**Polar metabolites in tubers of the early-maturing diploid potato line CE3130 (Solanum tuberosum)**

Tubers of the early-maturing diploid potato line CE3130 were taken from ungrafted greenhouse plants at the end of the plants' vegetation period. The tubers are storage organs that import sugars and amino acids from the leaves. Middle slices of unpeeled tubers were extracted, and the water phase was methoximated and silylated for gas chromatography-mass spectrometry.

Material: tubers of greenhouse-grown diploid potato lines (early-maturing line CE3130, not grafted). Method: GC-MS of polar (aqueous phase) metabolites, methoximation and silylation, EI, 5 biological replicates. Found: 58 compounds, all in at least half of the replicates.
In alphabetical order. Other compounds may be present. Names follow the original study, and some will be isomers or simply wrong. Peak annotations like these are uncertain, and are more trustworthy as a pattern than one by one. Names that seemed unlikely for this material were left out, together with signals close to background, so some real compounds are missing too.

- 2-Keto-gluconic acid
- 2-Oxoglutaric acid
- 2-Pyrrolidinone
- 3-Amino-2-piperidone
- 3-Deoxyhexonic acid
- 4-Hydroxybutyric acid
- Acetic acid
- Asparagine
- Aspartic acid
- beta-Alanine
- Caffeic acid
- cis-Aconitic acid
- Citric acid
- Dihydrouracil
- Fructose
- Fumaric acid
- GABA
- Galactaric acid
- Galactinol
- Glucaric acid
- Gluconic acid
- Gluconolactone
- Glucose 6-phosphate
- Glucuronic acid
- Glutamic acid
- Glutamine
- Glyceric acid
- Histidine
- Homoserine
- Isoleucine
- Lauric acid
- Leucine
- Lysine
- Malic acid
- Mannitol
- Methionine
- myo-Inositol
- myo-Inositol 3-phosphate
- Ornithine
- Pantothenic acid
- Phenylalanine
- Phosphate
- Phosphoethanolamine
- Pipecolic acid
- Proline
- Putrescine
- Serine
- Serotonin
- Sorbitol
- Spermine
- Stearic acid
- Succinic acid
- Sucrose
- Threonic acid
- Threonine
- Tyrosine
- Urea
- Valine

The list combines free amino acids, including asparagine and glutamine, the main nitrogen transport and storage forms in potato tubers, with sugars, sugar alcohols and TCA-cycle acids. Some names, such as 2-pyrrolidinone and 3-amino-2-piperidone, can form during derivatisation from GABA and from ornithine, so they may not be present as such in the tissue.